Positive-ion metabolites in roots of control zucchini (Cucurbita pepo) seedlings

Roots of zucchini seedlings (cultivar Xinhu 105) kept for one day in aerated plain water were profiled by widely targeted LC-MS/MS in positive-ion mode. This mode favours amino acids, amines, nucleosides, dipeptides and neutral lipids.

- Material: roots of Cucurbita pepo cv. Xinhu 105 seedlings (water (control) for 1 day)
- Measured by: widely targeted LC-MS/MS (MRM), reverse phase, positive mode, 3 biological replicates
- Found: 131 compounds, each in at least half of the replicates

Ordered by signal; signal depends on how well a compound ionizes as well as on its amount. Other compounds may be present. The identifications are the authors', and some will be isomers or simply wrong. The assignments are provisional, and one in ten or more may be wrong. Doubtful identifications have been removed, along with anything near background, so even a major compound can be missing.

- Tryptophan
- Adenine
- Glutamic acid
- Pantothenic acid
- Isoleucine (tentative)
- Leucine (tentative)
- LPE 18:1 (tentative)
- Guanosine (tentative)
- MG 18:3 (tentative)
- N6,N6,N6-Trimethyllysine
- Glutathione
- Lys-Gly
- Gln-Gly
- Dimethylglycine (tentative)
- Proline (tentative)
- Pipecolic acid
- LPE 18:3 (tentative)
- GABA
- MG 18:3
- Cucurbitine
- LPC 18:3
- NAD+
- LPC 18:3 (tentative)
- Citrulline
- FA 18:3
- Nicotianamine
- Nicotinic acid
- Valine
- Leu-Thr (tentative)
- Methionine
- LPE 16:0 (tentative)
- AMP (tentative)
- Nicotinamide
- Ile-Asn
- Putrescine
- Phosphocholine
- Leu-Pro (tentative)
- Homoserine
- Leu-Asp
- LPC 18:2 (tentative)
- Adenosine (tentative)
- Thiamine
- Glycerophosphocholine
- Phe-Asp
- Deoxyadenosine (tentative)
- LPE 18:0
- LPC 16:0 (tentative)
- Gly-Phe
- N-Acetylputrescine
- LPE 18:2 (tentative)
- Spermine
- Ornithine
- 4-Hydroxycinnamic acid
- Gly-Tyr (tentative)
- Tyramine
- Asp-Trp
- 1-Aminocyclopropanecarboxylic acid
- LPC 18:1 (tentative)
- Asp-Met
- Tyrosine (tentative)
- Leu-Leu
- Agmatine
- Leu-Phe
- dAMP
- S-Adenosylhomocysteine
- Cytosine
- Choline
- Betaine (tentative)
- Cytidine
- Pyridoxal
- Threonine
- MG 18:2 (tentative)
- Phe-Thr
- 12-OPDA
- Methionine sulfoxide
- Glucose 1-phosphate
- Pyridoxine
- Phe-Ser
- Asp-Phe
- 2-Aminoadipic acid
- MG 16:0 (tentative)
- Gly-Pro
- Glu-Tyr
- Lys-Tyr
- IMP
- Leu-Trp
- 9-OxoODE (tentative)
- Ala-Phe
- S-Adenosylmethionine
- Oxindole-3-acetic acid
- Pyridoxamine
- Phenylalanine
- Arginine
- MG 18:1
- Lys-Asn
- Ala-Leu
- Asp-Lys
- Phe-Ile
- Ile-Phe
- Ala-Pro
- Phe-Ala
- Asn-Leu
- Cys-Gly
- Isocucurbitacin B 2-O-glucoside
- Ile-Leu (tentative)
- Leu-Arg
- N-Acetylarginine
- Hypoxanthine
- LPC 18:0
- Biotin
- N-Hydroxypipecolic acid
- Abscisic acid glucose ester (tentative)
- Cadaverine
- Anthranilic acid
- CMP
- Gln-Ile
- Glu-Arg
- Isopentenyladenosine
- Lys-Phe
- Feruloylputrescine
- Met-Phe
- Oleic acid
- Asn-Arg
- Arg-Gly
- Cucurbitacin I
- Trigonelline
- Thymidine
- Met-Tyr
- Dihydrouracil
- N-Feruloyltyramine
- Cycloartenol

Amino acids feature prominently, including tryptophan, glutamic acid, leucine, isoleucine, proline, GABA and pipecolic acid. Cucurbitine, a non-protein amino acid typical of Cucurbita, is detected along with citrulline, which cucurbits use to transport nitrogen. Nicotianamine, lysophospholipids and redox cofactors such as NAD+ and glutathione are also detected.